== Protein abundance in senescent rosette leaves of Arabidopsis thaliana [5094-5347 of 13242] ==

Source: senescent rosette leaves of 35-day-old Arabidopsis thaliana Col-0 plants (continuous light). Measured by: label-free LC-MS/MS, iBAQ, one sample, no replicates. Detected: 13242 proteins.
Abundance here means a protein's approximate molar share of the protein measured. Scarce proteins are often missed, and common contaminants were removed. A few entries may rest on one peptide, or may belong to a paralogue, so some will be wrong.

5094. At2g44200/F6E13.34 (At2g44200): 11 ppm
5095. At4g36190 (At4g36190): 11 ppm
5096. Protein XAP5 CIRCADIAN TIMEKEEPER (XCT): 11 ppm
5097. NADH kinase (NADK3): 11 ppm
5098. carnosine N-methyltransferase (At2g32160): 11 ppm
5099. Carotenoid cleavage dioxygenase 8, chloroplastic (CCD8): 11 ppm
5100. Accelerated cell death 11 (ACD11): 11 ppm
5101. Uncharacterized protein AT4g09520 (At4g09520): 11 ppm
5102. Protein STABILIZED1 (STA1): 11 ppm
5103. Ribosome-recycling factor, chloroplastic (At3g01800): 11 ppm
5104. Putative lipid phosphate phosphatase 3, chloroplastic (LPP3): 11 ppm
5105. Sulfhydryl oxidase 2 (QSOX2): 11 ppm
5106. Pentatricopeptide repeat-containing protein At1g22960, mitochondrial (At1g22960): 11 ppm
5107. 2'-phosphotransferase (At2g45330): 11 ppm
5108. Receptor-like protein 54 (RLP54): 11 ppm
5109. Protein MANNAN SYNTHESIS-RELATED 1 (MSR1): 11 ppm
5110. AT1G08220-like protein (At1g08220): 11 ppm
5111. Probable purine permease 7 (PUP7): 11 ppm
5112. Monofunctional riboflavin biosynthesis protein RIBA 3, chloroplastic (RIBA3): 11 ppm
5113. AT3G49990: 11 ppm
5114. Serine-threonine kinase receptor-associated protein (At3g15610): 11 ppm
5115. Uncharacterized protein AT4g11860 (At4g11860): 11 ppm
5116. Suppressor of mec-8 and unc-52 protein homolog 2 (SMU2): 11 ppm
5117. Eukaryotic aspartyl protease family protein (At5g19110): 11 ppm
5118. AMSH-like ubiquitin thioesterase 3 (AMSH3): 11 ppm
5119. Protein FLUORESCENT IN BLUE LIGHT, chloroplastic (FLU): 11 ppm
5120. CYP81K1: 11 ppm
5121. Glucosamine 6-phosphate N-acetyltransferase (GNA1): 11 ppm
5122. Glycine-rich RNA-binding protein RZ1C (RZ1C): 11 ppm
5123. Ubiquitin-like domain-containing CTD phosphatase (At4g06599): 11 ppm
5124. DUF7798 domain-containing protein (At2g15860): 11 ppm
5125. Vesicle transport v-SNARE 12 (VTI12): 11 ppm
5126. At4g15770 (At4g15770): 11 ppm
5127. Probable phospholipid-transporting ATPase 8 (ALA8): 11 ppm
5128. FHA domain-containing protein FHA2 (FHA2): 11 ppm
5129. Glutathione S-transferase T3 (GSTT3): 11 ppm
5130. Serine-threonine kinase receptor-associated protein (At1g15470): 11 ppm
5131. Protein PAM68, chloroplastic (PAM68): 11 ppm
5132. Cyclin-dependent kinase F-1 (CDKF-1): 11 ppm
5133. Ethylene-insensitive protein 2 (EIN2): 11 ppm
5134. Prefoldin subunit 3 (PFD3): 11 ppm
5135. Glyoxylase I 4 (GLYI4): 11 ppm
5136. Protein CROWDED NUCLEI 3 (CRWN3): 11 ppm
5137. Ribosomal RNA-processing protein 43 (At1g60080): 11 ppm
5138. Transducin/WD40 repeat-like superfamily protein (At3g45620): 11 ppm
5139. Myb-like protein X (At4g33740): 11 ppm
5140. Histone H2B.2 (At1g08170): 11 ppm
5141. Casein kinase II subunit alpha-3 (CKA3): 11 ppm
5142. Zinc finger CCCH domain-containing protein 64 (At5g56900): 11 ppm
5143. Probable methyltransferase PMT8 (At1g04430): 11 ppm
5144. Peroxisomal membrane protein 11A (PEX11A): 11 ppm
5145. ARM repeat superfamily protein (At2g26780): 11 ppm
5146. DEAD-box ATP-dependent RNA helicase 12 (RH12): 11 ppm
5147. Uncharacterized protein (At5g53800): 11 ppm
5148. Small ribosomal subunit protein mL104 (rPPR9) (PNM1): 11 ppm
5149. Cysteine proteinase (At2g27420): 11 ppm
5150. Phosphoglycerate mutase family protein (At5g62840): 11 ppm
5151. E3 ubiquitin-protein ligase CSU1 (CSU1): 11 ppm
5152. Mitochondrial glycoprotein family protein (At2g41600): 11 ppm
5153. Pentatricopeptide repeat-containing protein At3g51320 (At3g51320): 11 ppm
5154. Inositol-pentakisphosphate 2-kinase (IPK1): 11 ppm
5155. Amino acid permease 1 (AAP1): 11 ppm
5156. Nuclear transcription factor Y subunit C-9 (NFYC9): 11 ppm
5157. DEAD-box ATP-dependent RNA helicase 52 (RH52): 11 ppm
5158. Outer envelope pore protein 24A, chloroplastic (OEP24A): 11 ppm
5159. ABC transporter D family member 1 (ABCD1): 11 ppm
5160. High mobility group B protein 7 (HMGB7): 11 ppm
5161. Hypoxanthine phosphoribosyltransferase (At1g71750): 11 ppm
5162. Phosphatidate cytidylyltransferase 5, chloroplastic (CDS5): 11 ppm
5163. Protein PIGMENT DEFECTIVE 338, chloroplastic (PDE338): 11 ppm
5164. Plant intracellular Ras-group-related LRR protein 1 (PIRL1): 11 ppm
5165. S-adenosyl-L-methionine-dependent tRNA 4-demethylwyosine synthase (TYW1): 11 ppm
5166. Probable ADP-ribosylation factor GTPase-activating protein AGD6 (AGD6): 11 ppm
5167. Trifunctional UDP-glucose 4,6-dehydratase/UDP-4-keto-6-deoxy-D-glucose 3,5-epimerase/UDP-4-keto-L-rhamnose-reductase RHM3 (RHM3): 11 ppm
5168. Ras-related protein RABF2a (RABF2A): 11 ppm
5169. Riboflavin biosynthesis protein PYRR, chloroplastic (PYRR): 11 ppm
5170. Dynamin-like protein ARC5 (ARC5): 11 ppm
5171. Beta-fructofuranosidase, insoluble isoenzyme CWINV6 (CWINV6): 11 ppm
5172. Expressed protein (At2g27590): 11 ppm
5173. NAC domain-containing protein 55 (NAC055): 11 ppm
5174. Cell division topological specificity factor homolog, chloroplastic (MINE1): 11 ppm
5175. Flavin-containing monooxygenase FMO GS-OX2 (FMOGS-OX2): 11 ppm
5176. Large ribosomal subunit protein bL9c (At5g53070): 11 ppm
5177. Coatomer subunit zeta (At1g15370): 11 ppm
5178. SWI/SNF complex subunit SWI3B (SWI3B): 11 ppm
5179. Alpha/beta-Hydrolases superfamily protein (At5g18630): 11 ppm
5180. Protein REDUCED CHLOROPLAST COVERAGE 2 (REC2): 11 ppm
5181. Nuclear pore complex protein NUP85 (NUP85): 11 ppm
5182. AT5G50150 protein (At5g50150): 11 ppm
5183. Ribosomal RNA-processing protein 40 (At2g25355): 11 ppm
5184. Uncharacterized protein (At1g56423): 11 ppm
5185. CYP706A5 (At4g12310): 11 ppm
5186. Coatomer subunit beta-2 (At4g31490): 11 ppm
5187. Receptor-like protein kinase HERK 1 (HERK1): 11 ppm
5188. AT5G43020: 11 ppm
5189. High mobility group B protein 2 (HMGB2): 10 ppm
5190. AT5G55210: 10 ppm
5191. Putative ABC1 protein At2g40090 (At2g40090): 10 ppm
5192. Protein NUCLEAR FUSION DEFECTIVE 2 (NFD2): 10 ppm
5193. Proteasome subunit beta type-5-B (PBE2): 10 ppm
5194. Protein PELOTA 1 (PEL1): 10 ppm
5195. AT1G60000 protein (At1g60000): 10 ppm
5196. Aspartic proteinase NANA, chloroplast (NANA): 10 ppm
5197. Uridine nucleosidase 1 (URH1): 10 ppm
5198. 2,3-bisphosphoglycerate-independent phosphoglycerate mutase (At3g53470): 10 ppm
5199. Aspartokinase 1, chloroplastic (AK1): 10 ppm
5200. TPR repeat-containing thioredoxin TTL4 (TTL4): 10 ppm
5201. E3 SUMO-protein ligase SIZ1 (SIZ1): 10 ppm
5202. Protein LONG AFTER FAR-RED 3 (LAF3): 10 ppm
5203. Chitinase domain-containing protein 1 (At4g01040): 10 ppm
5204. E3 ubiquitin ligase BIG BROTHER-related (BBR): 10 ppm
5205. Plant UBX domain-containing protein 5 (PUX5): 10 ppm
5206. ABC transporter C family member 9 (ABCC9): 10 ppm
5207. Ubiquitin carboxyl-terminal hydrolase (At1g65295): 10 ppm
5208. Serine/threonine protein phosphatase 2A 55 kDa regulatory subunit B alpha isoform (PP2AB1): 10 ppm
5209. Dual specificity protein phosphatase 1B (DSPTP1B): 10 ppm
5210. Rhomboid-like protein 15 (RBL15): 10 ppm
5211. AT5G42000: 10 ppm
5212. 5'-3' exoribonuclease 3 (XRN3): 10 ppm
5213. Phosphopantetheine adenylyltransferase (COAD): 10 ppm
5214. Plant cysteine oxidase 3 (PCO3): 10 ppm
5215. Succinate dehydrogenase subunit 7A, mitochondrial (SDH7A): 10 ppm
5216. Beta-fructofuranosidase, insoluble isoenzyme CWINV3 (CWINV3): 10 ppm
5217. Acyl carrier protein 1, chloroplastic (ACP1): 10 ppm
5218. Serine/threonine protein phosphatase 2A 59 kDa regulatory subunit B' gamma isoform (B'GAMMA): 10 ppm
5219. Mediator of RNA polymerase II transcription subunit 18 (MED18): 10 ppm
5220. L-type lectin-domain containing receptor kinase IV.4 (LECRK44): 10 ppm
5221. Purple acid phosphatase 22 (PAP22): 10 ppm
5222. Acireductone dioxygenase 2 (ARD2): 10 ppm
5223. Putative LEA protein (At3g50790): 10 ppm
5224. AT3G52660: 10 ppm
5225. Large ribosomal subunit protein bL35c (RPL35): 10 ppm
5226. Exosome complex exonuclease RRP46 homolog (RRP46): 10 ppm
5227. Protein NEN2 (NEN2): 10 ppm
5228. Uncharacterized protein (At1g66080): 10 ppm
5229. 4-hydroxy-tetrahydrodipicolinate synthase 1, chloroplastic (DHDPS1): 10 ppm
5230. Phospholipid scramblase (At2g04940): 10 ppm
5231. Small RNA-binding protein 11, chloroplastic (S-RBP11): 10 ppm
5232. Probable pectinesterase/pectinesterase inhibitor 25 (PME25): 10 ppm
5233. Uncharacterized protein AT4g13400 (At4g13400): 10 ppm
5234. UDP-glycosyltransferase 76C1 (UGT76C1): 10 ppm
5235. Histone-lysine N-methyltransferase ATXR2 (ATXR2): 10 ppm
5236. Root phototropism protein 2 (RPT2): 10 ppm
5237. Probable inactive ATP-dependent zinc metalloprotease FTSHI 4, chloroplastic (FTSHI4): 10 ppm
5238. (thale cress) hypothetical protein (At1g18660): 10 ppm
5239. (thale cress) hypothetical protein (At5g53330): 10 ppm
5240. AT5G41120: 10 ppm
5241. Probable purple acid phosphatase 20 (PAP20): 10 ppm
5242. SNF1-related protein kinase catalytic subunit alpha KIN11 (KIN11): 10 ppm
5243. TOM1-like protein 5 (TOL5): 10 ppm
5244. C5orf35 (At5g08270): 10 ppm
5245. Ribosome production factor 2 homolog (At3g23620): 10 ppm
5246. Endoplasmic reticulum oxidoreductin-2 (AERO2): 10 ppm
5247. Proteasome assembly chaperone (At1g48170): 10 ppm
5248. F18B13.21 protein (At1g80130): 10 ppm
5249. Squalene synthase 1 (SQS1): 10 ppm
5250. Succinate dehydrogenase subunit 4, mitochondrial (SDH4): 10 ppm
5251. Probable polyamine transporter At1g31830 (At1g31830): 10 ppm
5252. Probable UMP-CMP kinase 2 (UMK2): 10 ppm
5253. Uncharacterized protein (At2g04650): 10 ppm
5254. Thylakoid membrane protein TERC, chloroplastic (TERC): 10 ppm
5255. Putative caffeoyl-CoA O-methyltransferase At1g67980 (At1g67980): 10 ppm
5256. G-box-binding factor 1 (GBF1): 10 ppm
5257. ATP-dependent zinc metalloprotease FTSH 9, chloroplastic (FTSH9): 10 ppm
5258. YTH domain-containing family protein (At1g79270): 10 ppm
5259. Divinyl chlorophyllide a 8-vinyl-reductase, chloroplastic (DVR): 10 ppm
5260. Zinc finger CCCH domain-containing protein 17 (At2g02160): 10 ppm
5261. Ubiquitin carboxyl-terminal hydrolase 2 (UBP2): 10 ppm
5262. Aldehyde dehydrogenase 22A1 (ALDH22A1): 10 ppm
5263. Beta-glucosidase 30 (BGLU30): 10 ppm
5264. Probable methyltransferase PMT20 (At1g31850): 10 ppm
5265. Callose synthase 10 (CALS10): 10 ppm
5266. At2g43540 (At2g43540): 10 ppm
5267. Protein S-acyltransferase 8 (PAT08): 10 ppm
5268. Ubiquitin-conjugating enzyme E2 5 (UBC5): 10 ppm
5269. Eukaryotic aspartyl protease family protein (At3g51330): 10 ppm
5270. U-box domain-containing protein 43 (PUB43): 10 ppm
5271. Zinc finger A20 and AN1 domain-containing stress-associated protein 2 (SAP2): 10 ppm
5272. Patellin-6 (PATL6): 10 ppm
5273. Aldo-keto reductase family 4 member C11 (AKR4C11): 10 ppm
5274. Probable LRR receptor-like serine/threonine-protein kinase At5g59680 (At5g59680): 10 ppm
5275. Probable alpha-mannosidase At5g66150 (At5g66150): 10 ppm
5276. Probable anion transporter 4, chloroplastic (ANTR4): 10 ppm
5277. Probable glucose-1-phosphate adenylyltransferase large subunit, chloroplastic (At2g21590): 10 ppm
5278. Peroxidase 38 (PER38): 10 ppm
5279. Proline-rich receptor-like kinase, putative (DUF1421) (At3g01560): 10 ppm
5280. Putative glutathione peroxidase 7, chloroplastic (GPX7): 10 ppm
5281. At2g46420/F11C10.11 (At2g46420): 10 ppm
5282. (thale cress) hypothetical protein (At1g04985): 10 ppm
5283. Phenolic glucoside malonyltransferase 2 (PMAT2): 10 ppm
5284. N-terminal acetyltransferase B complex catalytic subunit NAA20 (NAA20): 10 ppm
5285. Protein groES (At1g23100): 10 ppm
5286. Protein arginine methyltransferase NDUFAF7 (At1g04900): 10 ppm
5287. Acid phosphatase/vanadium-dependent haloperoxidase-related protein (At3g12685): 10 ppm
5288. Alpha/beta-Hydrolases superfamily protein (At3g48410): 10 ppm
5289. NAC domain containing protein 52 (NAC052): 10 ppm
5290. WD repeat-containing protein 26 homolog (WDR26): 10 ppm
5291. Sulfate transporter 4.1, chloroplastic (SULTR4;1): 10 ppm
5292. Thylakoid lumenal 17.9 kDa protein, chloroplastic (At4g24930): 10 ppm
5293. Protein ENDOPLASMIC RETICULUM-ARRESTED PEN3 (EAP3): 10 ppm
5294. NFACT RNA-binding domain-containing protein (At5g11500): 10 ppm
5295. Polyketide cyclase/dehydrase and lipid transport superfamily protein (At1g23120): 10 ppm
5296. AT5G10700: 10 ppm
5297. 6,7-dimethyl-8-ribityllumazine synthase (At3g32930): 10 ppm
5298. Uncharacterized protein At1g17030/F20D23_27 (At1g17030): 10 ppm
5299. Transducin/WD40 repeat-like superfamily protein (At5g54200): 10 ppm
5300. Phosphatidylinositol 4-kinase alpha 1 (PI4KA1): 10 ppm
5301. Outer envelope pore protein 21B, chloroplastic (OEP21B): 10 ppm
5302. Uncharacterized protein At1g15280 (At1g15280): 10 ppm
5303. HAT transposon superfamily (At3g22220): 10 ppm
5304. GPI transamidase component family protein / Gaa1-like family protein (At5g19130): 10 ppm
5305. Peptidyl-prolyl cis-trans isomerase CYP21-1 (CYP21-1): 10 ppm
5306. Calmodulin-binding transcription activator 2 (CAMTA2): 10 ppm
5307. Probable inactive receptor kinase At1g27190 (At1g27190): 10 ppm
5308. Sphingosine kinase 1 (SPHK1): 10 ppm
5309. Glucan endo-1,3-beta-glucosidase 3 (At2g01630): 10 ppm
5310. Probable CCR4-associated factor 1 homolog 7 (CAF1-7): 10 ppm
5311. (thale cress) hypothetical protein (At5g10830): 10 ppm
5312. NAD(P)-binding Rossmann-fold superfamily protein (At4g00560): 10 ppm
5313. Beta-1,2-xylosyltransferase (XYLT): 10 ppm
5314. (thale cress) hypothetical protein (At2g25800): 10 ppm
5315. Large ribosomal subunit protein mL43 (At3g59650): 10 ppm
5316. Proteasome subunit alpha type-7-B (PAD2): 10 ppm
5317. Lon protease homolog 2, peroxisomal (LON2): 9.9 ppm
5318. Probable apyrase 5 (APY5): 9.9 ppm
5319. Heat stress transcription factor A-1b (HSFA1B): 9.9 ppm
5320. (thale cress) hypothetical protein (At1g52670): 9.9 ppm
5321. At1g73390 (At1g73390): 9.9 ppm
5322. Uncharacterized protein At2g03420 (At2g03420): 9.9 ppm
5323. WD repeat-containing protein 55 (WDR55): 9.9 ppm
5324. mRNA guanylyltransferase (At3g09100): 9.9 ppm
5325. Small ribosomal subunit protein uS10m (RPS10): 9.9 ppm
5326. Uncharacterized protein At4g24810 (At4g24810): 9.9 ppm
5327. Protein phosphatase 2C 7 (HAB2): 9.9 ppm
5328. Subtilisin-like protease SBT4.12 (SBT4.12): 9.9 ppm
5329. At1g32160/F3C3_6 (At1g32160): 9.9 ppm
5330. RIC7: 9.9 ppm
5331. Dirigent protein 13 (DIR13): 9.9 ppm
5332. Probable 3-hydroxyisobutyrate dehydrogenase-like 3, mitochondrial (At1g71180): 9.9 ppm
5333. B3 domain-containing transcription factor VRN1 (VRN1): 9.9 ppm
5334. MACPF domain-containing protein NSL1 (NSL1): 9.9 ppm
5335. AT4G15010 protein (At4g15010): 9.9 ppm
5336. Prefoldin chaperone subunit family protein (At1g03760): 9.9 ppm
5337. MAP3K epsilon protein kinase 1 (M3KE1): 9.9 ppm
5338. Protein LUTEIN DEFICIENT 5, chloroplastic (CYP97A3): 9.9 ppm
5339. Plant intracellular Ras-group-related LRR protein 6 (PIRL6): 9.9 ppm
5340. BTB/POZ domain-containing protein SR1IP1 (SR1IP1): 9.9 ppm
5341. Shewanella-like protein phosphatase 1 (SLP1): 9.8 ppm
5342. Elongator complex protein 3 (HAG3): 9.8 ppm
5343. Peptidyl-prolyl cis-trans isomerase CYP65 (CYP65): 9.8 ppm
5344. WPP domain-interacting tail-anchored protein 2 (WIT2): 9.8 ppm
5345. AT3G61980: 9.8 ppm
5346. AT5G43460: 9.8 ppm
5347. Late embryogenesis abundant protein At1g64065 (At1g64065): 9.8 ppm